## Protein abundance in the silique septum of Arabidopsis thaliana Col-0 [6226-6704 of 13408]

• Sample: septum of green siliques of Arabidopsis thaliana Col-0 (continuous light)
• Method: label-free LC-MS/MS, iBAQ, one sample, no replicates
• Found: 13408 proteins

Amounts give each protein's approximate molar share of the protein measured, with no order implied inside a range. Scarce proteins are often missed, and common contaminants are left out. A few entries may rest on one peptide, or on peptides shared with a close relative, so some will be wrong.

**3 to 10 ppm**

| Gene | Description |
| --- | --- |
| ABA3 | Molybdenum cofactor sulfurase |
| ABCB29 | ABC transporter B family member 29, chloroplastic |
| ABCG31 | ABC transporter G family member 31 |
| ABCI11 | ABC transporter I family member 11, chloroplastic |
| ACR3 | ACT domain-containing protein ACR3 |
| ACS10 | Probable aminotransferase ACS10 |
| ADT2 | Arogenate dehydratase/prephenate dehydratase 2, chloroplastic |
| AHL9 | AT-hook motif nuclear-localized protein 9 |
| ALA7 | Probable phospholipid-transporting ATPase 7 |
| ALKBH1C | DNA N(6)-methyladenine demethylase ALKBH1C |
| AOX3 | Ubiquinol oxidase 3, mitochondrial |
| APD2 | E3 ubiquitin-protein ligase APD2 |
| ARD2 | Acireductone dioxygenase 2 |
| ARI7 | Probable E3 ubiquitin-protein ligase ARI7 |
| ARID5 | AT-rich interactive domain-containing protein 5 |
| ASHR2 | Histone-lysine N-methyltransferase ASHR2 |
| ASIL1 | Trihelix transcription factor ASIL1 |
| ASK1 | Shaggy-related protein kinase alpha |
| At1g02020 | Nitroreductase family protein |
| At1g02180 | Ferredoxin-like protein |
| At1g06640 | 1-aminocyclopropane-1-carboxylate oxidase homolog 2 |
| At1g07210 | Small ribosomal subunit protein bS18c |
| At1g08315 | (thale cress) hypothetical protein |
| At1g11330 | G-type lectin S-receptor-like serine/threonine-protein kinase At1g11330 |
| AT1G13340 |  |
| At1g14270 | CAAX amino terminal protease family protein |
| At1g14910 | Putative clathrin assembly protein At1g14910 |
| At1g16520 | (thale cress) hypothetical protein |
| At1g16740 | 50S ribosomal protein L20 |
| At1g16810 | (thale cress) hypothetical protein |
| At1g17350 | Probable complex I intermediate-associated protein 30 |
| At1g18180 | 3-oxo-5-alpha-steroid 4-dehydrogenase (DUF1295) |
| At1g19240 | T29M8.11 |
| At1g21660 | AT1G21660 protein |
| At1g22180 | CRAL-TRIO domain-containing protein |
| At1g24240 | At1g24240/F3I6_17 |
| At1g24267 | BZIP transcription factor, putative (DUF1664) |
| At1g27150 | T7N9.21 |
| AT1G27540 |  |
| At1g27752 | Ubiquitin system component Cue protein |
| At1g27900 | Probable pre-mRNA-splicing factor ATP-dependent RNA helicase DEAH4 |
| At1g29220 | Transcriptional regulator family protein |
| At1g30710 | Berberine bridge enzyme-like 9 |
| At1g30890 | Integral membrane HRF1 family protein |
| AT1G33330 |  |
| At1g35220 | FAM91 carboxy-terminus protein |
| At1g43900 | Probable protein phosphatase 2C 11 |
| At1g47970 | At1g47970 |
| At1g48110 | Uncharacterized protein At1g48110 |
| At1g48200 | At1g48200 |
| At1g50570 | At1g50570 |
| At1g53430 | Probable LRR receptor-like serine/threonine-protein kinase At1g53430 |
| At1g53880 | Translation initiation factor eIF2B subunit alpha |
| At1g55630 | Pentatricopeptide repeat-containing protein At1g55630 |
| At1g56440 | TPR5 |
| At1g62850 | Class I peptide chain release factor |
| At1g67300 | Probable plastidic glucose transporter 2 |
| At1g67950 | RRM domain-containing protein |
| At1g68730 | DNL-type domain-containing protein |
| At1g71070 | At1g71070/F23N20_6 |
| At1g71170 | Probable 3-hydroxyisobutyrate dehydrogenase-like 2, mitochondrial |
| At1g71780 | WD repeat protein |
| At1g72175 | E3 ubiquitin-protein ligase RNF170-like protein (DUF 1232) |
| At1g72340 | Translation initiation factor eIF2B subunit alpha |
| At1g74320 | Probable choline kinase 2 |
| At1g75560 | CCHC-type domain-containing protein |
| At1g76760 | Thioredoxin Y1, chloroplastic |
| At1g78040 | Pollen Ole e 1 allergen and extensin family protein |
| At1g79270 | YTH domain-containing family protein |
| At1g80890 | (thale cress) hypothetical protein |
| AT2G01710 |  |
| At2g03810 | Uncharacterized protein At2g03810 |
| At2g10950 | BSD domain-containing protein |
| At2g14110 | Haloacid dehalogenase-like hydrolase (HAD) superfamily protein |
| At2g22620 | rhamnogalacturonan endolyase |
| At2g24395 | Uncharacterized protein |
| At2g25270 | Uncharacterized protein At2g25270 |
| At2g25355 | Ribosomal RNA-processing protein 40 |
| At2g25530 | AFG1-like ATPase family protein |
| At2g26680 | Expressed protein |
| At2g29370 | Tropinone reductase homolog At2g29370 |
| At2g30700 | GPI-anchored protein |
| At2g30840 | Fe2OG dioxygenase domain-containing protein |
| At2g32170 | Uncharacterized protein At2g32170 |
| At2g34930 | Disease resistance family protein / LRR family protein |
| At2g36410 | Expressed protein |
| At2g36630 | Sulfite exporter TauE/SafE family protein 4 |
| At2g39360 | Probable receptor-like protein kinase At2g39360 |
| At2g39750 | Probable methyltransferase PMT11 |
| At2g42230 | TBCC domain-containing protein 1 |
| At2g42770 | Expressed protein |
| At2g43320 | (thale cress) hypothetical protein |
| At2g46320 | Mitochondrial substrate carrier family protein |
| At2g46900 | AT2G46900 protein |
| At2g47060 | Probable receptor-like protein kinase At2g47060 |
| At2g47250 | Probable pre-mRNA-splicing factor ATP-dependent RNA helicase DEAH3 |
| At3g01210 | RRM domain-containing protein |
| At3g01920 | Threonylcarbamoyl-AMP synthase |
| At3g03060 | AAA+ ATPase domain-containing protein |
| At3g03120 | ADP-ribosylation factor |
| At3g04180 | Germin-like protein subfamily 1 member 4 |
| At3g05100 | Methyltransferase type 12 domain-containing protein |
| At3g05520 | F-actin-capping protein subunit alpha |
| At3g06040 | Ribosomal protein L12/ ATP-dependent Clp protease adaptor protein ClpS family protein |
| At3g06610 | DNA-binding enhancer protein-like protein |
| At3g08860 | Alanine--glyoxylate aminotransferase 2 homolog 3, mitochondrial |
| At3g08910 | J domain-containing protein |
| At3g09050 | 8-amino-7-oxononanoate synthase |
| AT3G10680 |  |
| At3g11230 | Protein yippee-like At3g11230 |
| At3g11320 | Probable sugar phosphate/phosphate translocator At3g11320 |
| At3g11420 | Uncharacterized protein |
| AT3G11450 |  |
| At3g11560 | Uncharacterized protein At3g11560 |
| AT3G12915 |  |
| At3g13940 | DNA binding / DNA-directed RNA polymerase |
| At3g15890 | PTI1-like tyrosine-protein kinase At3g15890 |
| At3g16565 | Threonyl and alanyl tRNA synthetase second additional domain-containing protein |
| At3g18760 | Translation elongation factor EF1B/ribosomal protein S6 family protein |
| At3g19895 | PUB 62/63 C-terminal domain-containing protein |
| At3g23310 | non-specific serine/threonine protein kinase |
| At3g24315 | Sec20 C-terminal domain-containing protein |
| At3g24530 | AAA-type ATPase family protein / ankyrin repeat family protein |
| At3g27610 | At3g27610 |
| At3g28670 | At3g28670 |
| At3g45050 | At3g45050 |
| At3g46450 | SEC14 cytosolic factor family protein / phosphoglyceride transfer family protein |
| At3g46630 | Uncharacterized protein |
| At3g50370 | Uncharacterized protein |
| At3g50560 | AT3g50560/T20E23_160 |
| At3g54570 | (thale cress) hypothetical protein |
| At3g55290 | (thale cress) hypothetical protein |
| At3g55600 | At3g55600 |
| At3g56120 | tRNA (guanine(37)-N(1))-methyltransferase 1 |
| At3g58180 | Deoxyhypusine hydroxylase |
| At3g61370 | Uncharacterized protein |
| At3g62330 | Zinc knuckle (CCHC-type) family protein |
| At3g62580 | Late embryogenesis abundant protein (LEA) family protein |
| At4g00890 | Uncharacterized protein |
| At4g01040 | Chitinase domain-containing protein 1 |
| At4g08690 | (thale cress) hypothetical protein |
| At4g11270 | Uncharacterized protein At4g11270 |
| At4g11800 | Uncharacterized protein AT4g11800 |
| AT4G14000 |  |
| At4g14360 | Probable methyltransferase PMT3 |
| At4g14600 | Bet1-like protein At4g14600 |
| At4g15790 | Uncharacterized protein |
| At4g15955 | Alpha/beta-Hydrolases superfamily protein |
| At4g17370 | Oxidoreductase family protein |
| At4g17900 | Uncharacterized protein AT4g17900 |
| At4g20040 | AT4g20040/F18F4_140 |
| At4g20460 | Probable UDP-arabinose 4-epimerase 3 |
| At4g20800 | Berberine bridge enzyme-like 17 |
| At4g22270 | Uncharacterized protein AT4g22270 |
| At4g22300 | Probable carboxylesterase SOBER1-like |
| At4g23330 | BLOC-1-related complex subunit 6 C-terminal helix domain-containing protein |
| At4g24100 | Protein kinase domain-containing protein |
| At4g24380 | Dihydrofolate reductase |
| At4g25290 | DNA photolyase |
| At4g27270 | Probable NAD(P)H dehydrogenase (quinone) FQR1-like 1 |
| At4g27435 | At4g27438 |
| At4g27680 | 26S proteasome regulatory particle chain RPT6-like protein |
| At4g27720 | Molybdate-anion transporter |
| At4g29780 | Nuclease |
| At4g30100 | P-loop containing nucleoside triphosphate hydrolases superfamily protein |
| At4g31080 | Lunapark zinc ribbon domain-containing protein |
| At4g31360 | Uncharacterized protein AT4g31360 |
| At4g31460 | Large ribosomal subunit protein bL28m |
| At4g32560 | Paramyosin-like protein |
| At4g32680 | Transmembrane protein |
| At4g32900 | peptidyl-tRNA hydrolase |
| At4g33100 | Uncharacterized protein At4g33100 |
| At4g35750 | AT4G35750 protein |
| At4g37820 | Transmembrane protein |
| At4g39420 | Spatacsin carboxy-terminus protein |
| AT5G01430 |  |
| At5g05360 | At5g05360 |
| At5g11970 | ABC family ABC transporter, putative (DUF3511) |
| At5g14240 | Uncharacterized protein At5g14240 |
| At5g15270 | RNA-binding KH domain-containing protein |
| At5g15680 | (thale cress) hypothetical protein |
| At5g15880 | At5g15880 |
| At5g15980 | Small ribosomal subunit protein mS81 (rPPR8) |
| At5g16210 | AT5g16210/T21H19_130 |
| AT5G17900 |  |
| At5g19590 | (thale cress) hypothetical protein |
| At5g20870 | glucan endo-1,3-beta-D-glucosidase |
| At5g22120 | Uncharacterized protein At5g22120 |
| At5g23340 | (thale cress) hypothetical protein |
| At5g25270 | Ubiquitin-like superfamily protein |
| At5g26330 | At5g26330 |
| At5g27710 | Uncharacterized protein |
| At5g28220 | ER membrane protein complex subunit 2 |
| At5g28237 | Tryptophan synthase |
| At5g34885 | Inhibitor/lipid-transfer protein/seed storage 2S albumin superfamily protein (DUF784) |
| At5g35200 | Putative clathrin assembly protein At5g35200 |
| AT5G39520 |  |
| At5g40670 | Cystinosin homolog |
| At5g45910 | GDSL esterase/lipase At5g45910 |
| At5g46850 | Phosphatidylinositol-glycan biosynthesis class X-like protein |
| At5g48605 | Defensin-like protein 220 |
| At5g48970 | Mitochondrial thiamine diphosphate carrier 2 |
| At5g49950 | Alpha/beta-Hydrolases superfamily protein |
| At5g51840 | RAB6-interacting golgin |
| At5g52370 | 28S ribosomal S34 protein |
| At5g52965 | Prolamin-like domain-containing protein |
| At5g54720 | Ankyrin repeat family protein |
| At5g54855 | AT1g27100/T7N9_16 |
| At5g55140 | Large ribosomal subunit protein uL30m |
| At5g55450 | (thale cress) hypothetical protein |
| At5g57120 | Srp40 C-terminal domain-containing protein |
| At5g58300 | Probable inactive receptor kinase At5g58300 |
| At5g59960 | K-stimulated pyrophosphate-energized sodium pump protein |
| At5g61450 | P-loop containing nucleoside triphosphate hydrolases superfamily protein |
| At5g61530 | Uncharacterized Rho GTPase-activating protein At5g61530 |
| AT5G62030 |  |
| At5g62840 | Phosphoglycerate mutase family protein |
| At5g66810 | CTLH domain-containing protein |
| At5g67350 | At5g67350 |
| ATG6 | Beclin-1-like protein |
| ATG8G | Autophagy-related protein 8g |
| ATI1 | ATG8-interacting protein 1 |
| ATI2 | ATG8-interacting protein 2 |
| ATP1 | Probable pterin-4-alpha-carbinolamine dehydratase, chloroplastic |
| ATR3 | NADPH-dependent diflavin oxidoreductase 1 |
| ATXR2 | Histone-lysine N-methyltransferase ATXR2 |
| AUXI1 | Auxilin-related protein 1 |
| AVT3C | Amino acid transporter AVT3C |
| B''DELTA | Probable serine/threonine protein phosphatase 2A regulatory subunit B''delta |
| B'THETA | Serine/threonine protein phosphatase 2A 57 kDa regulatory subunit B' theta isoform |
| BAM6 | Beta-amylase 6 |
| BGLU45 | Beta-glucosidase 45 |
| BHLH71 | Transcription factor bHLH71 |
| BHLH81 | Transcription factor bHLH81 |
| BIG1 | Brefeldin A-inhibited guanine nucleotide-exchange protein 1 |
| BIO2 | Biotin synthase, mitochondrial |
| BRR2C | DExH-box ATP-dependent RNA helicase DExH14 |
| BZIP30 | bZIP transcription factor 30 |
| CAF1-10 | Probable CCR4-associated factor 1 homolog 10 |
| CAN2 | Staphylococcal-like nuclease CAN2 |
| CB5LP | Cytochrome B5-like protein |
| CBSDUFCH2 | DUF21 domain-containing protein At1g55930, chloroplastic |
| CDR1 | Aspartic proteinase CDR1 |
| CEL3 | Endoglucanase 9 |
| CEP2 | KDEL-tailed cysteine endopeptidase CEP2 |
| CEPR2 | Receptor protein-tyrosine kinase CEPR2 |
| CESA3 | Cellulose synthase A catalytic subunit 3 [UDP-forming] |
| CHLH | Magnesium-chelatase subunit ChlH, chloroplastic |
| CHX18 | Cation/H(+) antiporter 18 |
| CKL12 | Casein kinase 1-like protein 12 |
| CKL8 | Casein kinase 1-like protein 8 |
| CKS2 | Cyclin-dependent kinases regulatory subunit 2 |
| CKX2 | Cytokinin dehydrogenase 2 |
| CPK12 | Calcium-dependent protein kinase 12 |
| CRK38 | Cysteine-rich receptor-like protein kinase 38 |
| CRPK1 | Cold-responsive protein kinase 1 |
| CRRSP18 | Cysteine-rich repeat secretory protein 18 |
| CSU2 | Protein COP1 SUPPRESSOR 2 |
| CXE20 | Carboxylesterase 20 |
| CXE3 | Probable carboxylesterase 3 |
| CYCL1-1 | Cyclin-L1-1 |
| CYP57 | Peptidyl-prolyl cis-trans isomerase CYP57 |
| CYP72A15 | Cytochrome P450 72A15 |
| CYP734A1 | Cytochrome P450 734A1 |
| DDA1 | DET1- and DDB1-associated protein 1 |
| DELTA-ADR | AP-3 complex subunit delta |
| DHFS | Dihydrofolate synthetase |
| DMR6 | Protein DOWNY MILDEW RESISTANCE 6 |
| DTX44 | Protein DETOXIFICATION 44, chloroplastic |
| DUT | Deoxyuridine 5'-triphosphate nucleotidohydrolase |
| ECT4 | YTH domain-containing protein ECT4 |
| EDR2 | Protein ENHANCED DISEASE RESISTANCE 2 |
| EIF(ISO)4G2 | Eukaryotic translation initiation factor isoform 4G-2 |
| ENODL12 | Early nodulin-like protein 12 |
| EXO1 | Exonuclease 1 |
| EXPA25 | Expansin-A25 |
| EXPA8 | Expansin-A8 |
| FAR3 | Fatty acyl-CoA reductase 3 |
| FATA | Oleoyl-acyl carrier protein thioesterase 1, chloroplastic |
| FATA2 | Oleoyl-acyl carrier protein thioesterase 2, chloroplastic |
| FGT1 | Protein FORGETTER 1 |
| FHY3 | Protein FAR-RED ELONGATED HYPOCOTYL 3 |
| FIE | Polycomb group protein FERTILIZATION-INDEPENDENT ENDOSPERM |
| FIGL1 | ATPase family AAA domain-containing protein FIGL1 |
| FPGS3 | Folylpolyglutamate synthase |
| FTSHI1 | Probable inactive ATP-dependent zinc metalloprotease FTSHI 1, chloroplastic |
| FTSHI2 | Probable inactive ATP-dependent zinc metalloprotease FTSHI 2, chloroplastic |
| FTSHI4 | Probable inactive ATP-dependent zinc metalloprotease FTSHI 4, chloroplastic |
| FTSHI5 | Probable inactive ATP-dependent zinc metalloprotease FTSHI 5, chloroplastic |
| GAE2 | UDP-glucuronate 4-epimerase 2 |
| GASA4 | Gibberellin-regulated protein 4 |
| GC5 | Golgin candidate 5 |
| GCP2 | Gamma-tubulin complex component 2 |
| GDPDL7 | Glycerophosphodiester phosphodiesterase GDPDL7 |
| GFA2 | Chaperone protein dnaJ GFA2, mitochondrial |
| GLCAT14A | Beta-glucuronosyltransferase GlcAT14A |
| GOS11 | Golgi SNAP receptor complex member 1-1 |
| GPC1 | Glycerophosphocholine acyltransferase 1 |
| GPL1 | GLABROUS1 enhancer-binding protein-like 1 |
| GSTF12 | Glutathione S-transferase F12 |
| GUX3 | Putative UDP-glucuronate:xylan alpha-glucuronosyltransferase 3 |
| HAB1 | Protein phosphatase 2C 16 |
| HAG1 | Histone acetyltransferase GCN5 |
| HPAT3 | Hydroxyproline O-arabinosyltransferase 3 |
| HPGT2 | Hydroxyproline O-galactosyltransferase HPGT2 |
| HRD1A | ERAD-associated E3 ubiquitin-protein ligase HRD1A |
| HST1 | Protein HASTY 1 |
| IAN13 | Immune-associated nucleotide-binding protein 13 |
| ICME | Isoprenylcysteine alpha-carbonyl methylesterase ICME |
| IF3-1 | Translation initiation factor IF3-1, mitochondrial |
| IMPA6 | Importin subunit alpha-6 |
| INH3 | Protein phosphatase 1 regulatory subunit INH3 |
| IPSP | Metal-independent phosphoserine phosphatase |
| IQD32 | Protein IQ-DOMAIN 32 |
| IREH1 | Probable serine/threonine protein kinase IREH1 |
| IYO | Transcriptional elongation regulator MINIYO |
| JOX1 | Jasmonate-induced oxygenase 1 |
| KAO2 | Ent-kaurenoic acid oxidase 2 |
| KIN7K | Kinesin-like protein KIN-7K, chloroplastic |
| KNAT3 | Homeobox protein knotted-1-like 3 |
| LAF3 | Protein LONG AFTER FAR-RED 3 |
| LCB2a | Long chain base biosynthesis protein 2a |
| LECRK41 | L-type lectin-domain containing receptor kinase IV.1 |
| LLG2 | GPI-anchored protein LLG2 |
| LOX3 | Lipoxygenase 3, chloroplastic |
| LUG | Transcriptional corepressor LEUNIG |
| LYK5 | Protein LYK5 |
| MAD1 | Mitotic spindle checkpoint protein MAD1 |
| MAPDA | N6-mAMP deaminase |
| MES14 | Putative methylesterase 14, chloroplastic |
| MFDR | NADPH:adrenodoxin oxidoreductase, mitochondrial |
| MKK4 | Mitogen-activated protein kinase kinase 4 |
| MOS2 | Protein MOS2 |
| MRPL11 |  |
| MSI5 | WD-40 repeat-containing protein MSI5 |
| MSL6 | Mechanosensitive ion channel protein 6 |
| MTR4 | DExH-box ATP-dependent RNA helicase DExH9 |
| MUB1 | Membrane-anchored ubiquitin-fold protein 1 |
| MYB55 |  |
| NAA20 | N-terminal acetyltransferase B complex catalytic subunit NAA20 |
| NFYB2 | Nuclear transcription factor Y subunit B-2 |
| NHX1 | Sodium/hydrogen exchanger 1 |
| NIFU2 | NifU-like protein 2, chloroplastic |
| NRAMP4 | Metal transporter Nramp4 |
| NRPB4 | DNA-directed RNA polymerase II subunit 4 |
| NRPB8A | DNA-directed RNA polymerases II and V subunit 8A |
| NRPB9A | DNA-directed RNA polymerases II, IV and V subunit 9A |
| NUDT26 | Nudix hydrolase 26, chloroplastic |
| NUP107 | Nuclear pore complex protein NUP107 |
| NUP214 | Nuclear pore complex protein NUP214 |
| OBE4 | Protein OBERON 4 |
| OCT3 | Organic cation/carnitine transporter 3 |
| OFUT35 | O-fucosyltransferase 35 |
| OHP1 | Light-harvesting complex-like protein OHP1, chloroplastic |
| ORLIKE | Protein ORANGE-LIKE, chloroplastic |
| ORRM2 | Organelle RRM domain-containing protein 2, mitochondrial |
| OSCA2.4 | Hyperosmolality-gated Ca2+ permeable channel 2.4 |
| PAH2 | Phosphatidate phosphatase PAH2 |
| PAM16L2 | Mitochondrial import inner membrane translocase subunit PAM16 like 2 |
| PAP27 | Probable inactive purple acid phosphatase 27 |
| PAT08 | Protein S-acyltransferase 8 |
| PAT14 | Probable protein S-acyltransferase 14 |
| PEP5 | Elicitor peptide 5 |
| PER68 | Peroxidase 68 |
| PETJ | Cytochrome c6, chloroplastic |
| PEX1 | Peroxisomal ATPase PEX1 |
| PEX5 | Peroxisome biogenesis protein 5 |
| PHF1 | SEC12-like protein 1 |
| PHO1-H10 | Phosphate transporter PHO1 homolog 10 |
| PHOX3 | Protein PHOX3 |
| PHT1-4 | Inorganic phosphate transporter 1-4 |
| PIF4 | Transcription factor PIF4 |
| PIP5K6 | Phosphatidylinositol 4-phosphate 5-kinase 6 |
| PIS1 | CDP-diacylglycerol--inositol 3-phosphatidyltransferase 1 |
| PLIM2A | LIM domain-containing protein PLIM2a |
| PLP8 | Patatin-like protein 8 |
| PLR3 | Probable pinoresinol-lariciresinol reductase 3 |
| PME2 | Pectinesterase 2 |
| PME22 | Putative pectinesterase/pectinesterase inhibitor 22 |
| PME41 | Probable pectinesterase/pectinesterase inhibitor 41 |
| PME7 | Probable pectinesterase/pectinesterase inhibitor 7 |
| PP2A10 | Protein PHLOEM PROTEIN 2-LIKE A10 |
| PP2A3 | Serine/threonine-protein phosphatase PP2A-3 catalytic subunit |
| PRA1B3 | PRA1 family protein B3 |
| PRA1D | PRA1 family protein D |
| PRA1F4 | PRA1 family protein F4 |
| PRFB1 | Peptide chain release factor PrfB1, chloroplastic |
| PRS1 | Ribose-phosphate pyrophosphokinase 1, chloroplastic |
| PSRP6 | Large ribosomal subunit protein cL38 |
| PUB43 | U-box domain-containing protein 43 |
| PUX2 | Plant UBX domain-containing protein 2 |
| RBL | Protein RBL |
| RDL2 | Probable cysteine protease RDL2 |
| RDM4 | RNA-directed DNA methylation 4 |
| REC1 | Protein REDUCED CHLOROPLAST COVERAGE 1 |
| REC2 | Protein REDUCED CHLOROPLAST COVERAGE 2 |
| RER1C | Protein RER1C |
| RFC1 | Replication factor C subunit 1 |
| RFC3 | Replication factor C subunit 3 |
| RFS6 | Probable galactinol--sucrose galactosyltransferase 6 |
| RGTB1 | Geranylgeranyl transferase type-2 subunit beta 1 |
| RH30 | DEAD-box ATP-dependent RNA helicase 30 |
| RH5 | DEAD-box ATP-dependent RNA helicase 5 |
| RLF | Cytochrome b5 domain-containing protein RLF |
| RP2 | Pyruvate, phosphate dikinase regulatory protein 2 |
| RPL35C | Large ribosomal subunit protein uL29x |
| RPS4D | Small ribosomal subunit protein eS4x |
| RPS7 | Small ribosomal subunit protein uS7m |
| RPT6B | 26S proteasome regulatory subunit 8 homolog B |
| RS40 | Serine/arginine-rich splicing factor RS40 |
| RSZ22A | Serine/arginine-rich splicing factor RSZ22A |
| SBT3.5 | Subtilisin-like protease SBT3.5 |
| SCL15 | Scarecrow-like protein 15 |
| SCYL2B | SCY1-like protein 2 B |
| SDH4 | Succinate dehydrogenase subunit 4, mitochondrial |
| SDR3a | Short-chain dehydrogenase reductase 3a |
| SEC5B | Exocyst complex component SEC5B |
| SECE1 | Preprotein translocase subunit SECE1 |
| SFC1 | Mitochondrial succinate-fumarate transporter 1 |
| SGF29A | SAGA-associated factor 29 homolog A |
| SGR1 | Magnesium dechelatase SGR1, chloroplastic |
| sks13 |  |
| SLK1 | Probable transcriptional regulator SLK1 |
| SMG7 | Nonsense-mediated mRNA decay factor SMG7 |
| SMO1-1 | Methylsterol monooxygenase 1-1 |
| SNX2B | Sorting nexin 2B |
| SOT11 | Cytosolic sulfotransferase 11 |
| SOT12 | Cytosolic sulfotransferase 12 |
| SPK1 | Guanine nucleotide exchange factor SPIKE 1 |
| SPL2 | E3 ubiquitin-protein ligase SPL2 |
| SPL3 | Squamosa promoter-binding-like protein 3 |
| SRF3 | Protein STRUBBELIG-RECEPTOR FAMILY 3 |
| SRFR1 | Suppressor of RPS4-RLD 1 |
| SRK2F | Serine/threonine-protein kinase SRK2F |
| SRL1 | Pre-mRNA splicing factor SR-like 1 |
| SRP9 | Signal recognition particle 9 kDa protein |
| STY13 | Serine/threonine-protein kinase STY13 |
| SUB1 |  |
| SULTR1;2 | Sulfate transporter 1.2 |
| SUVH9 | Histone-lysine N-methyltransferase family member SUVH9 |
| SWI3A | SWI/SNF complex subunit SWI3A |
| SWI3C | SWI/SNF complex subunit SWI3C |
| SYD | Chromatin structure-remodeling complex protein SYD |
| SYP81 | Syntaxin-81 |
| TAF10 | Transcription initiation factor TFIID subunit 10 |
| TAF4B | Transcription initiation factor TFIID subunit 4b |
| TAF5 | Transcription initiation factor TFIID subunit 5 |
| TCP22 | Transcription factor TCP22 |
| THG1 | tRNA(His) guanylyltransferase 1 |
| THO6 | THO complex subunit 6 |
| TIP4-1 | Aquaporin TIP4-1 |
| TKPR2 | Tetraketide alpha-pyrone reductase 2 |
| TMK4 | Receptor-like kinase TMK4 |
| TMN10 | Transmembrane 9 superfamily member 10 |
| TMN6 | Transmembrane 9 superfamily member 6 |
| TNO1 | Trans-Golgi network-localized SYP41-interacting protein 1 |
| TOR1 | Microtubule-associated protein TORTIFOLIA1 |
| TPS10 | Probable alpha,alpha-trehalose-phosphate synthase [UDP-forming] 10 |
| TPS5 | Alpha,alpha-trehalose-phosphate synthase [UDP-forming] 5 |
| TRM82 |  |
| TUN | UDP-glycosyltransferase TURAN |
| UBA1A | UBP1-associated proteins 1A |
| UGE2 | UDP-glucose 4-epimerase 2 |
| UGT85A3 | UDP-glycosyltransferase 85A3 |
| UGT86A1 | UDP-glycosyltransferase 86A1 |
| UKL1 | Uridine/cytidine kinase UKL1, chloroplastic |
| UPL4 | E3 ubiquitin-protein ligase UPL4 |
| UPS2 | Ureide permease 2 |
| VCR | Varicose-related protein |
| VHA-B3 | V-type proton ATPase subunit B3 |
| VPS20.2 | Vacuolar protein sorting-associated protein 20 homolog 2 |
| VSR3 | Vacuolar-sorting receptor 3 |
| VSR6 | Vacuolar-sorting receptor 6 |
| WAT1 | Protein WALLS ARE THIN 1 |
| WIT2 | WPP domain-interacting tail-anchored protein 2 |
| WNK4 | Probable serine/threonine-protein kinase WNK4 |
| YLMG1-1 | YlmG homolog protein 1-1, chloroplastic |
| ZIFL1 | Protein ZINC INDUCED FACILITATOR-LIKE 1 |
| ZW10 | Centromere/kinetochore protein zw10 homolog |